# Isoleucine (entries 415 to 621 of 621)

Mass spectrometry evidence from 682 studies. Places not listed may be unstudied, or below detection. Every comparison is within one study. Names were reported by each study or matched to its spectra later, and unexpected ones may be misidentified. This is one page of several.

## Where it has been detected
* pasture forage (microbial community) — 1 study
* forest soil (microbial community) — 1 study
* soil (microbial community with Glycine max) — 1 study
* enrichment culture (microbial community) — 1 study
* hindgut (microbial community with Apis mellifera) — 1 study
* facial skin (microbial community with Mus musculus) — 1 study
* agricultural soil (microbial community) — 1 study
* supragingival dental plaque (microbial community with Homo sapiens) — 1 study
* stinky tofu brine (microbial community with Glycine max) — 1 study
* lake water (microbial community) — 1 study
* rhizosphere soil (microbial community with Glycine max) — 1 study

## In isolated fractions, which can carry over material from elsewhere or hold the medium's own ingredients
* seawater, dissolved fraction (microbial community) — 2 studies
* cultured cells, culture medium (Acinetobacter lwoffii) — 1 study
* cultured cells, culture medium (Akkermansia muciniphila) — 1 study
* leaf surface, surface wash (Arabidopsis thaliana) — 1 study
* cultured cells, extracellular vesicles (Bacillus subtilis) — 1 study
* culture medium (Bos taurus with Candida albicans) — 1 study
* culture medium (Bos taurus with Staphylococcus aureus) — 1 study
* culture medium (Bos taurus with Candida albicans with Staphylococcus aureus) — 1 study
* root exudates (Brassica rapa) — 1 study
* duodenum, mucus (Camelus bactrianus) — 1 study
* jejunum, mucus (Camelus bactrianus) — 1 study
* ileum, mucus (Camelus bactrianus) — 1 study
* culture medium (Enterobacter ludwigii) — 1 study
* cultured cells, culture medium (Enterococcus faecalis) — 1 study
* cultured cells, culture medium (Enterococcus faecium) — 1 study
* cultured cells, cell extract (Escherichia coli) — 1 study
* culture medium (Escherichia coli) — 1 study
* cell lysate, cell extract (Escherichia coli) — 1 study
* cultured cells, culture medium (Escherichia coli) — 1 study
* seawater, dissolved metabolites (Gorgonia ventalina) — 1 study
* PANC-1 cells, culture medium (Homo sapiens) — 1 study
* Ect1/E6E7 cells, culture medium (Homo sapiens) — 1 study
* Ect1/E6E7 cells, culture medium (Homo sapiens with Acinetobacter lwoffii) — 1 study
* urine, extracellular vesicles (Homo sapiens) — 1 study
* blastocyst, culture medium (Homo sapiens) — 1 study
* glioblastoma stem cells, culture medium (Homo sapiens) — 1 study
* glioblastoma stem cells, culture medium (Homo sapiens with Rattus norvegicus) — 1 study
* adipocytes, culture medium (Homo sapiens) — 1 study
* HepG2 cells, culture medium (Homo sapiens) — 1 study
* HCE-T cells, culture medium (Homo sapiens) — 1 study
* red blood cells, erythrocytes (Homo sapiens) — 1 study
* fecal microbiota, extracellular vesicles (Homo sapiens) — 1 study
* leaf, apoplast (Hordeum vulgare) — 1 study
* leaf, apoplast (Hordeum vulgare with Xanthomonas translucens) — 1 study
* cultured cells, culture medium (Klebsiella aerogenes) — 1 study
* cultured cells, culture medium (Lacticaseibacillus rhamnosus) — 1 study
* cultured cells, culture medium (Lactiplantibacillus plantarum) — 1 study
* leaf surface, surface exudates (Lactuca sativa with Escherichia coli) — 1 study
* leaf apoplast, apoplastic fluid (Lactuca sativa with Escherichia coli) — 1 study
* bone marrow, blood plasma (Macaca mulatta with Plasmodium knowlesi) — 1 study
* cultured cells, culture medium (Marinobacter adhaerens) — 1 study
* cultured cells, culture medium (Morganella morganii) — 1 study
* proximal colon, mucus (Mus musculus) — 1 study
* mid colon, mucus (Mus musculus) — 1 study
* MSIE cells, culture medium (Mus musculus) — 1 study
* mammary epithelial organoids, culture medium (Mus musculus) — 1 study
* mammary gland, culture medium (Mus musculus) — 1 study
* adipocytes differentiated from stromal vascular cells, culture medium (Mus musculus) — 1 study
* cultured cells, culture medium (Myxococcus xanthus) — 1 study
* seawater, dissolved metabolites (Plexaura homomalla) — 1 study
* seawater, dissolved metabolites (Porites astreoides) — 1 study
* cultured cells, culture medium (Proteus mirabilis) — 1 study
* cultured cells, culture medium (Providencia stuartii) — 1 study
* root, root exudate (Prunus persica) — 1 study
* seawater, dissolved metabolites (Pseudodiploria strigosa) — 1 study
* seawater, dissolved metabolites (Ramicrusta textilis) — 1 study
* brain organoids, culture medium (Rattus norvegicus) — 1 study
* cultured cells, culture medium (Rhizopus microsporus) — 1 study
* cultured cells, culture medium (Saccharomyces cerevisiae) — 1 study
* cultured cells, culture medium (Saccharomyces cerevisiae with Weissella confusa) — 1 study
* seawater, dissolved metabolites (Siderastrea siderea) — 1 study
* cultured cells, culture medium (Staphylococcus aureus) — 1 study
* cultured cells, culture medium (Thalassiosira pseudonana with Stenotrophomonas sp. SKA14) — 1 study
* cultured cells, culture medium (Weissella confusa) — 1 study
* root exudates (Zostera marina) — 1 study
* cultured cells, culture medium (microbial community) — 1 study
* sponge-associated seawater, dissolved organic matter (microbial community with Ircinia strobilina) — 1 study
* seawater, dissolved metabolites (microbial community) — 1 study
* coral reef seawater, dissolved fraction (microbial community) — 1 study
* deep seawater, dissolved organic matter (microbial community) — 1 study
* hydrothermal vent fluid, dissolved organic matter (microbial community) — 1 study
* biological soil crust, soil water (microbial community) — 1 study
* anaerobic digester, supernatant (microbial community) — 1 study
* coral reef seawater, dissolved organic matter (microbial community) — 1 study

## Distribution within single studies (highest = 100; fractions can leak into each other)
* Camelus bactrianus: jejunum mucus 100, ileum mucus 82, duodenum mucus 30

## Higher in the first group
* DFMO vs untreated, in mouse B16 melanoma cells: 1.8× (n=7)
* 50 g whey protein vs water drink, 60 min after drinking, in blood plasma of overweight women with prediabetes: 4.1× (n=24)
* 12.5 g whey protein vs water drink, 60 min after drinking, in blood plasma of overweight women with prediabetes: 2.6× (n=24)
* 50 g whey protein vs water drink, 120 min after drinking, in blood plasma of overweight women with prediabetes: 4.8× (n=23)
* 60 min after 50 g whey protein vs fasted baseline, in blood plasma of overweight women with prediabetes: 3.9× (n=24)
* calorie restriction (fasted overnight) vs ad libitum feeding (not fasted), in blood serum of 87-week-old female C57BL/6J mice: 1.6× (n=8)
* 8 h time-restricted feeding (fasted overnight) vs ad libitum feeding (not fasted), in blood serum of 87-week-old female C57BL/6J mice: 1.5× (n=7)
* maturation stage (about 175-180 days) vs expansion stage (115 days), in bulbils of field-grown Tiegun yam (Dioscorea polystachya): 1.9× (n=6)
* DSS-induced colitis vs normal control, in cecal contents of female C57BL/6N mice: 7.7× (n=6)
* ampicillin vs none, both with EPA, in colonic contents of mice: 1.7× (n=6)
* salinity 60 PSU vs 35 PSU (27 h osmotic stress vs control), in cells of the diatom Skeletonema costatum RCC75 from batch cultures: 8.6× (n=4)
* 12 h after re-feeding vs day 6 stationary phase, control, in Saccharomyces cerevisiae cells expressing analog-sensitive PKA: 1.9× (n=4)
* 1 mM L-asparagine vs unsupplemented, both ASN2 deletion, in Candida glabrata cells cultured in DMEM for 3 h: 2× (n=6)
* 48 h vs 24 h after inoculation (after glucose depletion), ATG1-complemented strain, in Candida albicans cells grown in YPD batch culture: 1.7× (n=3)
* 72 h vs 24 h after inoculation (after glucose depletion), ATG1-complemented strain, in Candida albicans cells grown in YPD batch culture: 1.8× (n=3)
* human serum vs RPMI medium, in Staphylococcus aureus strain BPH2947 cells: 4.2× (n=6)
* pooled human serum vs RPMI 1640 medium, in cells of Streptococcus pyogenes strain SP444 (M4): 3.6× (n=6)
* 60 PSU vs 35 PSU salinity (24 h), in cells of Thalassiosira pseudonana CCMP 1335 cultures: 2.2× (n=5)
* live P. distasonis culture vs heat-killed inoculum (24 h in BHI), in BHI culture supernatant of Parabacteroides distasonis NSP007: 1.5× (n=3)
* growth rate 0.2/h vs 0.1/h, both phosphate-limited, in Saccharomyces cerevisiae FY1679 cells from chemostat cultures: 2× (n=3)
* UV-B for 0.5 h vs control light at 0.5 h, in Mesotaenium endlicherianum SAG 12.97 cells grown on solid medium: 3.2× (n=3)
* UV-B for 1 h vs control light at 1 h, in Mesotaenium endlicherianum SAG 12.97 cells grown on solid medium: 5.6× (n=3)
* UV-B for 2 h vs control light at 2 h, in Mesotaenium endlicherianum SAG 12.97 cells grown on solid medium: 6.8× (n=3)
* UV-B for 3 h vs control light at 3 h, in Mesotaenium endlicherianum SAG 12.97 cells grown on solid medium: 4.4× (n=3); this study has 3 more such comparisons
* definitive endoderm vs pluripotent stem cells, wild type, in definitive endoderm cells differentiated from human pluripotent stem cells vs human pluripotent stem cells: 1.7× (n=8)
* DSS-induced colitis vs untreated control, in feces of adult C57BL/6J mice: 2.9× (n=8)
* antibiotic cocktail (3 days) vs untreated, in faeces of 8-week-old male C57BL/6 mice: 1.7× (n=38)
* hypoxic-ischemic brain damage vs sham surgery, both given saline, in colonic and rectal feces of neonatal Wistar rats: 1.7× (n=6)
* inflammatory bowel disease vs healthy controls, in human feces: 2.2× (n=43)
* red rice varieties vs brown rice varieties, in mature unmilled grains of Asian rice (Oryza sativa) varieties: 1.5× (n=4)
* hd4 mutant vs wild type, in dehusked grain of Hassawi red rice (Oryza sativa): 2× (n=3)
* hyperandrogenic PCOS vs normo-androgenic PCOS, in granulosa cells from human ovarian follicles collected at oocyte retrieval: 1.6× (n=13)
* noon (12:00) vs night (2:00) sampling, in phytoplankton from Lake Taihu surface water collected with a 20 µm net: 1.8× (n=4)
* cultivar Hopi Red Dye vs Golden Giant, in leaves of 2-month-old greenhouse-grown Amaranthus cruentus plants: 1.5× (n=3)
* Zymoseptoria tritici inoculated vs mock-inoculated, 3 days after inoculation, in third leaves of Triticum aestivum cv. Alixan plants: 2.2× (n=9)
* P. syringae DC3000 vs mock (72 h), wild type Col-0, in leaves of 5-week-old Arabidopsis thaliana plants (Col-0 background): 4.7× (n=4)
* P. syringae DC3000 vs mock (72 h), med16 mutant, in leaves of 5-week-old Arabidopsis thaliana plants (Col-0 background): 4.7× (n=4)
* P. syringae DC3000 vs mock (72 h), med18 mutant, in leaves of 5-week-old Arabidopsis thaliana plants (Col-0 background): 3.8× (n=4)
* P. syringae DC3000 vs mock (24 h), med25 mutant, in leaves of 5-week-old Arabidopsis thaliana plants (Col-0 background): 1.5× (n=4); this study has 5 more such comparisons
* intermittent fasting vs control, in liver tissue of mice with MAFLD-associated hepatocellular carcinoma: 1.7× (n=5)
* isoleucine added vs no essential amino acids (6 h), in primary mammary epithelial cells of dairy cows (Bos taurus) expanded in culture: 17× (n=6)
* tumor (oncogenes induced) vs normal (never induced), in 3D organoids grown from primary mammary epithelial cells of TetO-cMYC/TetO-Neu/MMTV-rtTA mice: 1.6× (n=13)
* residual (oncogenes induced then withdrawn) vs normal (never induced), in 3D organoids grown from primary mammary epithelial cells of TetO-cMYC/TetO-Neu/MMTV-rtTA mice: 1.7× (n=14)
* pollinated vs unpollinated, 2 days after anthesis, wild type, in ovaries of Solanum lycopersicum cv. Micro-Tom plants: 1.5× (n=6)
* procera mutant vs wild type, unpollinated, 2 days after anthesis, in ovaries of Solanum lycopersicum cv. Micro-Tom plants: 1.5× (n=6)
* 4-day antibiotics vs untreated, proximal colon, in mucus layer scraped from the proximal colon of mice: 1.9× (n=8)
* low-rate biogas slurry (250 m3/ha/yr) vs untreated, in rhizosphere soil of poplar plantations: 1.7× (n=3)
* cv. Zhaodong vs cv. Blue Moon, October (5 °C soil), in roots of field-grown Medicago sativa (alfalfa) on saline-alkali soil: 1.8× (n=4)
* barren-tolerant ecotype GS2 vs common ecotype GS1, both under control potassium, in roots of wild soybean (Glycine soja) plants: 2.4× (n=4)
* fourth vs first sampling (60 days later), tea intercropping, in roots of Paeonia lactiflora (white peony) plants: 1.9× (n=3)
* NaCl stress (4 days) vs no salt, in roots of hydroponically grown peanut (Arachis hypogaea cv. Luhua 14) seedlings: 1.6× (n=6)
* prolonged 150 mM NaCl vs water, lhy-10 RNAi line, in roots of potted hybrid aspen (Populus tremula × P. tremuloides) plants: 2.3× (n=4)
* prolonged 150 mM NaCl vs water, gi-13 RNAi line, in roots of potted hybrid aspen (Populus tremula × P. tremuloides) plants: 2.1× (n=4)
* prolonged 150 mM NaCl vs water, prr7-5 RNAi line, in roots of potted hybrid aspen (Populus tremula × P. tremuloides) plants: 4.5× (n=4)
* 5 d rewatering after drought vs drought, cultivar WL168, in roots of alfalfa (Medicago sativa) seedlings: 1.8× (n=6)
* drought-resistant WL168 vs drought-sensitive Ganon 3, both after 7 d drought, in roots of alfalfa (Medicago sativa) seedlings: 2.5× (n=6)
* Ramicrusta textilis exudates vs seawater incubated without organisms, in dissolved metabolites solid-phase extracted from 0.2 µm-filtered Caribbean seawater after 8 h incubation in tanks: 2.8× (n=3)
* 42 vs 28 days after flowering, cultivar Nongken 58, in developing grains of field-grown Oryza sativa: 1.8× (n=4)
* 27 h vs 15 h imbibition, Col seeds, in non-dormant imbibed seeds of Arabidopsis thaliana: 1.7× (n=3)
* 200 mM NaCl (24 h) vs no NaCl, wild type, in whole 11-day-old Arabidopsis thaliana seedlings grown on agar plates: 2.1× (n=3)
* 75 mM NaCl from germination vs no salt, in shoots of 28-day-old soil-grown Lotus japonicus Gifu plants: 2.6× (n=6)
* deoxynivalenol vs water mock at 12 h, cultivar Remus, in treated spikelets with rachis from flowering ears of Triticum aestivum: 2.4× (n=5)
* deoxynivalenol vs water mock at 24 h, cultivar Remus, in treated spikelets with rachis from flowering ears of Triticum aestivum: 3.7× (n=5)
* deoxynivalenol vs water mock at 48 h, cultivar Remus, in treated spikelets with rachis from flowering ears of Triticum aestivum: 4.5× (n=5)
* deoxynivalenol vs water mock at 96 h, cultivar Remus, in treated spikelets with rachis from flowering ears of Triticum aestivum: 2× (n=5); this study has 19 more such comparisons
* sonication 30 min at 20 °C vs no sonication, in tempe made from Glycine max soybeans fermented with a Rhizopus starter: 2.1× (n=3)
* Acetobacter fabarum growth (72 h) vs mock incubation (72 h), in sterile-filtered whey from cow milk fermented 72 h by Lactococcus lactis: 4.5× (n=3)
* 1 µM coronatine from day 0 vs untreated, harvested on day 27, in whole plants of Lemna paucicostata (Lemna aequinoctialis) grown in liquid half-strength MS medium: 1.7× (n=4)
* 1 µM coronatine from day 0 vs untreated, harvested on day 32, in whole plants of Lemna paucicostata (Lemna aequinoctialis) grown in liquid half-strength MS medium: 2× (n=4)

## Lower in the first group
* day of calving vs 21 days prepartum, in blood plasma of multiparous Holstein dairy cows: 1.6× (n=22)
* A. muciniphila and L. johnsonii extracellular vesicles vs none, both with ochratoxin A, in blood serum of male C57BL/6 mice: 1.7× (n=6)
* ketogenic diet vs control purified diet, at baseline (0 h), in blood serum of mice: 2× (n=5)
* ketogenic diet vs chow, at baseline (0 h), in blood serum of mice: 1.7× (n=5)
* Lactobacillus xujianguonis HT111-2 vs no treatment, both with DSS colitis, in cecal contents of female C57BL/6N mice: 3.3× (n=6)
* Lactobacillus xujianguonis 06-2 vs no treatment, both with DSS colitis, in cecal contents of female C57BL/6N mice: 2.1× (n=6)
* Envigo (hyperparasitemia-susceptible) vs Jackson (resistant) vendor mice, in cecal content of 7-week-old female C57BL/6 mice: 1.7× (n=6)
* with picoplankton (1 µm filtrate) vs microbes removed (0.1 µm filtrate), 24 h, in dissolved metabolites of Caribbean coral reef seawater incubated in the dark: 2.5× (n=9)
* day 6 stationary phase vs exponential growth, control, in Saccharomyces cerevisiae cells expressing analog-sensitive PKA: 2.7× (n=4)
* ASN2 deletion vs wild type, in Candida glabrata cells cultured in DMEM for 3 h: 3.4× (n=6)
* atg1Δ vs ATG1-complemented, 48 h after inoculation, in Candida albicans cells grown in YPD batch culture: 2.5× (n=3)
* atg1Δ vs ATG1-complemented, 72 h after inoculation, in Candida albicans cells grown in YPD batch culture: 4.2× (n=3)
* nitrogen stress vs nutrient replete, in cultured cells of the raphidophyte Heterosigma akashiwo CCMP2393: 2.1× (n=3)
* nitrogen stress vs nutrient replete, in cultured cells of the haptophyte Prymnesium (Chrysochromulina) polylepis CCMP1757: 2.4× (n=3)
* slyA deletion vs wild type, in Salmonella enterica serovar Typhimurium cells grown in M9 broth to OD 0.6: 2× (n=6)
* pooled human serum (2 h) vs RPMI 1640 medium, strain AJ218, in cells of Klebsiella pneumoniae clinical isolate AJ218: 2.4× (n=6)
* strain KPC2 vs strain AJ218, both in RPMI 1640 medium, in cells of Klebsiella pneumoniae clinical isolate KPC2 vs cells of Klebsiella pneumoniae clinical isolate AJ218: 1.5× (n=6)
* pooled human serum vs RPMI 1640 medium, in cells of Streptococcus pyogenes strain 5448 (M1T1): 2.4× (n=6)
* spent by C. albicans biofilm vs fresh medium, in biofilm culture medium of 50% fetal bovine serum: 2.8× (n=6)
* spent by S. aureus biofilm vs fresh medium, in biofilm culture medium of 50% fetal bovine serum: 13× (n=6)
* spent by co-culture biofilm vs fresh medium, in biofilm culture medium of 50% fetal bovine serum: 7.4× (n=6)
* 8 weeks after transfer to LBNL (LBNL chow) vs at UNC (UNC chow), in feces of Collaborative Cross mice: 4.3× (n=48)
* sodium butyrate vs saline for 2 weeks, both after hypoxic-ischemic brain damage, in colonic and rectal feces of neonatal Wistar rats: 1.7× (n=6)
* 72 h vs 0 h of medium conditioning by cells, in culture medium of human HepG2 cells: 3.3× (n=3, technical repeats)
* ecotype GS2 vs ecotype GS1, both under low potassium stress, in leaves of wild soybean (Glycine soja) seedlings: 2.6× (n=4)
* rhamnolipid Rh-Est-C12 vs mock spray, both inoculated with Z. tritici, 5 days after treatment, in third leaves of Triticum aestivum cv. Alixan plants: 4.9× (n=9)
* 56 days (pod filling) vs 42 days (flowering), uninoculated, in youngest fully developed leaves of pea (Pisum sativum cv. Finale) plants grown under phosphate deficiency: 2.4× (n=6)
* tumor (oncogenes induced) vs normal (never induced), in spent culture medium of 3D organoids grown from primary mammary epithelial cells of TetO-cMYC/TetO-Neu/MMTV-rtTA mice: 1.7× (n=4)
* winter vs summer, in needles of mature Cryptomeria fortunei trees: 2.8× (n=3)
* 30 min after i.p. glucose vs fasted, on regular water, in quadriceps muscle of adult male C57BL/6NTac mice: 1.7× (n=7)
* Paris polyphylla var. chinensis vs var. yunnanensis, in rhizomes of 4-year-old field-grown Paris polyphylla var. chinensis plants vs rhizomes of 4-year-old field-grown Paris polyphylla var. yunnanensis plants: 2.6× (n=10)
* 7 d drought vs well watered, cultivar WL168, in roots of alfalfa (Medicago sativa) seedlings: 1.8× (n=6)
* L. salivarius KS1018 1.5 × 10^9 CFU/day (56 days) vs no probiotic, in rumen fluid of male Hu lambs: 1.6× (n=7)
* 14 vs 10 days after flowering, cultivar 9311, in developing grains of field-grown Oryza sativa: 1.7× (n=4)
* 28 vs 14 days after flowering, cultivar 9311, in developing grains of field-grown Oryza sativa: 3× (n=4)
* 28 vs 14 days after flowering, cultivar Nipponbare, in developing grains of field-grown Oryza sativa: 8.8× (n=4)
* 28 vs 14 days after flowering, cultivar Nongken 58, in developing grains of field-grown Oryza sativa: 10× (n=4)
* 28 vs 14 days after flowering, cultivar Qingfengai, in developing grains of field-grown Oryza sativa: 1.9× (n=4)
* acute wound edge day 7 vs unwounded skin, in skin biopsies from the lower leg of older human adults: 1.7× (n=13)
* flowering vs vegetative stage (stem), in stems of Peucedanum praeruptorum plants: 2.5× (n=3)
* fruiting vs vegetative stage (stem), in stems of Peucedanum praeruptorum plants: 3× (n=3)
* 15 days vs 0 days of fermentation, in Changsha stinky tofu fermentation brine: 2.8× (n=6)
* 30 days vs 0 days of fermentation, in Changsha stinky tofu fermentation brine: 7.3× (n=6)
* 45 days vs 0 days of fermentation, in Changsha stinky tofu fermentation brine: 6.3× (n=6)
* 60 days vs 0 days of fermentation, in Changsha stinky tofu fermentation brine: 25× (n=6)
* sonication 15 min at 20 °C vs no sonication, in tempe made from Glycine max soybeans fermented with a Rhizopus starter: 1.5× (n=3)
* 120 vs 90 days after planting, in tubers of 'Tiegun' yam (Dioscorea polystachya): 1.8× (n=6)
* 150 vs 90 days after planting, in tubers of 'Tiegun' yam (Dioscorea polystachya): 3.4× (n=6)

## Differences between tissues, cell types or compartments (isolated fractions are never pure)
* flower vs leaf, in Vitex negundo: 2.2× higher (n=3)
* ileal vs duodenal Peyer's patches, in Camelus bactrianus mucus: 2.6× higher (n=6)
* root vs leaf, vegetative stage, in Peucedanum praeruptorum: 2.6× higher (n=3)
* stem vs leaf, vegetative stage, in Peucedanum praeruptorum: 3.9× higher (n=3)